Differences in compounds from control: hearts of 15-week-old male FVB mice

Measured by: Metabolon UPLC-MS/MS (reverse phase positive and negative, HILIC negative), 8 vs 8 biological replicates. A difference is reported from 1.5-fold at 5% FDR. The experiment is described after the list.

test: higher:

| name | fold change |
| --- | --- |
| ADP-ribose | 13x |
| AICAR | 6.4x |
| Maltotriose | 5.1x |
| Acetyl-CoA | 4.4x |
| Ala-Leu | 4.3x |
| Val-Leu | 3.6x |
| Corticosterone | 3.4x |
| MG 22:6 (tentative) | 3.2x |
| 3'-Dephospho-acetyl-CoA | 3x |
| Leu-Gly | 3x |
| 4-Vinylphenol sulfate | 2.6x |
| Glycerophosphoethanolamine | 2.5x |
| Maltose | 2.5x |
| Glycerophosphocholine | 2.5x |
| 2-Hydroxyglutaric acid | 2.5x |
| Coenzyme A | 2.4x |
| Leu-Gln (tentative) | 2.4x |
| Phosphoenolpyruvic acid | 2.2x |
| Acetylcholine | 2.2x |
| gamma-Glu-Thr (tentative) | 2.2x |
| Carboxyethyl-GABA | 2.2x |
| N1-Methyl-2-pyridone-5-carboxamide | 2.2x |
| Leu-Ala | 2.1x |
| N-Glycolylneuraminic acid | 2.1x |
| Heptanoic acid | 2.1x |
| C-Glycosyltryptophan | 2.1x |
| Glutathione | 2.1x |
| 2-Phosphoglyceric acid | 2.1x |
| Thioproline | 2x |
| Phe-Ala | 2x |
| myo-Inositol | 2x |
| Ophthalmic acid | 1.9x |
| 5-Methyluridine | 1.9x |
| Thiamine pyrophosphate | 1.9x |
| 3-Ureidopropionic acid | 1.9x |
| Phe-Gly | 1.9x |
| SM 38:2;O2 (tentative) | 1.9x |
| Gly-Val | 1.9x |
| 1,5-Anhydroglucitol | 1.8x |
| 3-Hydroxyhexadecanoic acid | 1.8x |
| SM 18:1;O2/18:1 or SM 18:2;O2/18:0 | 1.7x |
| Biopterin | 1.7x |
| HexCer 18:1;O2/18:0 | 1.7x |
| Nicotinamide riboside | 1.6x |
| Guanosine | 1.6x |
| 2-Methylcitric acid or Homocitric acid | 1.6x |
| 4-Hydroxyglutamic acid | 1.6x |
| gamma-Glu-Gln | 1.6x |
| Val-Gly | 1.5x |
| Equol sulfate | 1.5x |
| Lactic acid | 1.5x |
| 5-Methyl-2'-deoxycytidine | 1.5x |
| Ribonic acid | 1.5x |
| CMP | 1.5x |

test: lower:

| metabolite | fold change |
| --- | --- |
| Isobutyrylcarnitine | 5.8x |
| Pyruvic acid | 5.3x |
| Adenosine 2'-phosphate | 4.6x |
| CAR 18:1 | 3.3x |
| CAR 8:0 | 2.8x |
| PC 18:2_20:4 (tentative) | 2.6x |
| CAR 18:2 (tentative) | 2.5x |
| LPC 18:2 | 2.5x |
| 12-HEPE | 2.4x |
| LPG 18:2 (tentative) | 2.4x |
| 12-HETE | 2.4x |
| Adenosine 3',5'-diphosphate | 2.3x |
| Hypotaurine | 2.3x |
| DG 16:1_18:1 (tentative) | 2.2x |
| LPE 18:2 (tentative) | 2.2x |
| 9,10-DiHOME | 2.2x |
| 5-HETE | 2.2x |
| LPC 20:4 (tentative) | 2.2x |
| CAR 16:1 (tentative) | 2.2x |
| CAR 3:0;DC | 2.2x |
| Benzoylcarnitine (tentative) | 2.1x |
| LPC 18:3 (tentative) | 2x |
| LPC 16:1 (tentative) | 2x |
| Isovalerylcarnitine | 2x |
| Homostachydrine (tentative) | 2x |
| LPI 18:2 (tentative) | 2x |
| LPG 18:1 (tentative) | 1.9x |
| LPG 18:0 | 1.9x |
| Riboflavin | 1.9x |
| LPC 18:1 | 1.9x |
| 2-Hydroxydecanoic acid | 1.9x |
| Argininosuccinic acid | 1.9x |
| LPE P-18:1 (tentative) | 1.9x |
| LPI 18:1 (tentative) | 1.8x |
| 3'-AMP | 1.8x |
| Glycerol 3-phosphate | 1.8x |
| 15-HETE | 1.8x |
| PC P-16:0/18:2 (tentative) | 1.8x |
| LPE 18:1 | 1.8x |
| 12,13-DiHOME | 1.8x |
| Ribulose or Xylulose | 1.8x |
| FA 14:1 | 1.7x |
| CAR 5:0 | 1.7x |
| Spermine | 1.7x |
| LPI 20:4 (tentative) | 1.7x |
| 13-HODE or 9-HODE | 1.7x |
| Glutaric acid | 1.7x |
| Tricarballylic acid | 1.6x |
| Nonadecanoic acid | 1.6x |
| Methylsuccinoylcarnitine | 1.6x |
| Arabitol or Xylitol | 1.6x |
| Palmitoleic acid | 1.6x |
| Glycerol | 1.6x |
| ADMA or SDMA | 1.6x |
| LPC P-16:0 (tentative) | 1.5x |
| Ribose | 1.5x |
| FA 20:1 | 1.5x |
| Histidine | 1.5x |

The two groups: ErbB2 knock-in plus ERRα knockout vs wild type. Hearts from 15-week-old male FVB mice carrying both an ErbB2 cDNA knock-in, which lowers ErbB2 activity, and a knockout of the nuclear receptor ERRα were compared with wild-type hearts by untargeted UPLC-MS/MS. These mice model combined blockade of HER2 and ERRα, a strategy proposed for HER2-positive breast cancer. They develop a dilated cardiomyopathy that is more severe than with either mutation alone.

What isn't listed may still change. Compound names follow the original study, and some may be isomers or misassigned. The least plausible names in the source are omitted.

Long-chain and medium-chain acylcarnitines, lysophospholipids and eicosanoids are lower, while ADP-ribose, AICAR, acetyl-CoA, coenzyme A, glycolytic intermediates such as phosphoenolpyruvate and 2-phosphoglycerate, and several dipeptides are higher. This pattern points away from fatty-acid use and toward glucose. Corticosterone is also higher and may partly reflect stress in these sick animals at sacrifice.